Title: Metabolites detected in fermented cigar tobacco leaves (Nicotiana tabacum), positive-ion LC-MS

This survey covers cigar tobacco leaves fermented with or without inoculation by Bacillus cereus C3X-5, a bacterium isolated from dried tangerine peel and tested as a fermentation enhancer. Leaf extracts were profiled by untargeted reversed-phase LC-MS in positive-ion mode. The list pools all samples regardless of treatment.

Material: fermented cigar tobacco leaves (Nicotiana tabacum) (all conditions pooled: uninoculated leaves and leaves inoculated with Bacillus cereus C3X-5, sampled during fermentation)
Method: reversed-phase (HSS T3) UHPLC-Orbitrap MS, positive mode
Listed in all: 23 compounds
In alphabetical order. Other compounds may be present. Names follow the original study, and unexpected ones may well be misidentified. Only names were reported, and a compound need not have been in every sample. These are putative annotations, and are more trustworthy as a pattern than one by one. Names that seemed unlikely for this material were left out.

3-Succinoylpyridine
alpha-Ionone
Anatabine
Anatalline
Choline
Cotinine
Cytidine
GABA
Geranylacetone
Glutamic acid
Histidine
Ile-Ile
Ile-Val
Indole-3-carboxaldehyde
Kaempferol 3-O-rutinoside
Leucine
N-p-Coumaroyltyramine
Pro-Ile
Proline
Riboflavin
Rutin
Thymine
Tyrosine

Tobacco alkaloids such as anatabine and anatalline are listed. Nicotine-related products such as cotinine and 3-succinoylpyridine also appear, the latter an intermediate of microbial nicotine degradation. Carotenoid-derived aroma compounds (alpha-ionone, geranylacetone) and the flavonoid glycosides rutin and kaempferol 3-O-rutinoside are also listed, along with free amino acids and dipeptides.